Free fatty acids and oxylipins in colon tissue of untreated female ICR mice

These are colons from female ICR mice that served as untreated controls in a study of the probiotic Clostridium butyricum MIYAIRI 588 and the antibiotic clindamycin. The colon was harvested on day 8, opened, rinsed free of faecal content and homogenized. Free fatty acids, mostly polyunsaturated, and their oxygenated derivatives (eicosanoids and docosanoids) were then measured by reverse-phase LC-MS/MS in negative ion mode. Lipoxygenase and cyclooxygenase enzymes convert arachidonic acid, EPA and DHA into hydroxy fatty acids, prostaglandins and pro-resolving mediators such as protectin D1.

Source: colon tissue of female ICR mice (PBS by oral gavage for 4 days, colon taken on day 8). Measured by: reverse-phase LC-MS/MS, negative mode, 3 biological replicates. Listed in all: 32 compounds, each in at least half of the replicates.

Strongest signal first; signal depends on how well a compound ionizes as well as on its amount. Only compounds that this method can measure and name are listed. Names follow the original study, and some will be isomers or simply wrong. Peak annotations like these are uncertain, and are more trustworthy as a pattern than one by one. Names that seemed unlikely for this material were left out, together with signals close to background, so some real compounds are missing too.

Docosahexaenoic acid; Arachidonic acid; Oleic acid; FA 20:2; FA 22:3; Linoleic acid; Docosapentaenoic acid; EPA; 15-HETE.
12-HETE; 10-HDoHE; Prostaglandin E2; Stearic acid; 6-keto-Prostaglandin F1alpha; 13-HDoHE; Palmitoleic acid; Prostaglandin F2alpha; 15-HEPE.
20-HDoHE; Prostaglandin E1; 12-HEPE; 5-HETE; 4-HDoHE; LTB4; Prostaglandin E3; 18-HEPE; 8(S),15(S)-DiHETE.
5-HEPE; 20-Hydroxy-LTB4; 10S,17S-DiHDoHE; 7-HDoHE; 8-iso-15-keto-PGF2alpha.

The parent polyunsaturated fatty acids, led by docosahexaenoic and arachidonic acid, carry far more signal than any of their oxygenated products. Among the products, hydroxy acids such as 15-HETE, 12-HETE and 10-HDoHE are followed by prostaglandins such as PGE2 and 6-keto-PGF1alpha. Ionization efficiency differs between compounds in negative mode, so the order among chemically different lipids is only approximate.